Title: Cecal bile acids after high-fat refeeding in mice with a history of calorie restriction versus chow

Male C57BL/6J mice were first fed either a calorie-restricted diet (60% of the calories eaten by chow-fed mice) or chow for 12 weeks. Both groups were then switched to a high-fat diet for 4 weeks, which models rebound weight gain after dieting. Cecal bile acids were quantified by targeted liquid chromatography–tandem mass spectrometry.

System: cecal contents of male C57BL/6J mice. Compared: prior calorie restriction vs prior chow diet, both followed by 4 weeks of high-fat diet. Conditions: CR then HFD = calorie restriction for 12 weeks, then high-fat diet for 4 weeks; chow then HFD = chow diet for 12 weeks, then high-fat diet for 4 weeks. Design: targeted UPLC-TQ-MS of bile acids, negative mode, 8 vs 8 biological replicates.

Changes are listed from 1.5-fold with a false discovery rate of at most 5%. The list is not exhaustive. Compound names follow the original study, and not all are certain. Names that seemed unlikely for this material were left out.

Of 26 compounds tested, 4 were higher and 6 lower in “CR then HFD” than in “chow then HFD”.

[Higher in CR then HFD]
compound	fold	q
Dehydrolithocholic acid	8.2x	0.0002
Lithocholic acid	4.2x	0.004
Hyodeoxycholic acid	3.4x	4e-05
Deoxycholic acid	2.2x	0.004

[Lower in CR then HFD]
compound	fold	q
Cholic acid	5.9x	0.0001
Glycocholic acid	4.4x	0.004
Tauro-beta-muricholic acid	3.7x	0.0007
Tauro-omega-muricholic acid	3.4x	0.008
Chenodeoxycholic acid	2.4x	0.0002
beta-Muricholic acid	1.7x	0.006

With a history of restriction, the bacterially formed secondary bile acids are higher: dehydrolithocholic, lithocholic, hyodeoxycholic and deoxycholic acid. Primary bile acids (cholic, chenodeoxycholic and beta-muricholic acid) and the taurine conjugates of beta- and omega-muricholic acid are lower. Together these suggest more extensive microbial deconjugation and dehydroxylation.